**Tunicamycin versus solvent control in roots of Arabidopsis ire1a ire1b double mutant seedlings: negative-ion lipids**

Seedlings of an Arabidopsis double mutant lacking both IRE1A and IRE1B were grown for 14 days on medium with 100 ng/ml tunicamycin or with DMSO alone. IRE1 proteins sense ER stress and splice the mRNA of the transcription factor bZIP60, a main arm of the plant unfolded protein response, so this mutant cannot mount that arm when tunicamycin blocks N-linked glycosylation. Root lipids were profiled by reverse-phase LC-MS in negative-ion mode.

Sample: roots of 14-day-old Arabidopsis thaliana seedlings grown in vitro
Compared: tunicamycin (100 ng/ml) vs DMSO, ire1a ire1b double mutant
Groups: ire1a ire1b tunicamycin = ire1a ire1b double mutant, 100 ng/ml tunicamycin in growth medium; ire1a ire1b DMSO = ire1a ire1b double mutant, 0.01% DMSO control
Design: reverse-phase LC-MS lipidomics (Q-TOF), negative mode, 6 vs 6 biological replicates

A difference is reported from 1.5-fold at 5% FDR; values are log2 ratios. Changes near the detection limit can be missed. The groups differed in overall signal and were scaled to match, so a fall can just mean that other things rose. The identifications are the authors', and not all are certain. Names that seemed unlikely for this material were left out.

Of 58 compounds tested, 12 were higher and 1 lower in “ire1a ire1b tunicamycin” than in “ire1a ire1b DMSO”.

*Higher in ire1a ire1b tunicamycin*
name	log2 ratio
PG 16:0_18:1	+2.2
PE 18:0_18:2	+2.2
LPE 18:2	+1.7
PE 18:0_18:3	+1.4
PE 16:0_18:2	+1.2
PE 16:0_18:3	+0.9
PE 18:2_18:2	+0.8
PE 18:2_18:3	+0.8
PE 18:3_18:3	+0.7
Cer 18:1;O3/26:0;O	+0.6
Cer 18:0;O3/22:0	+0.6
Cer 18:0;O3/24:0;O	+0.6

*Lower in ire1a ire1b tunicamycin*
compound	log2 ratio
Tetracosyl caffeate	-0.6

Tunicamycin raises phosphatidylethanolamines and PG 16:0_18:1, with the largest changes in species carrying a saturated 16:0 or 18:0 chain. LPE 18:2 and several trihydroxy ceramides also rise in this mutant. Tetracosyl caffeate, a root wax ester, decreases.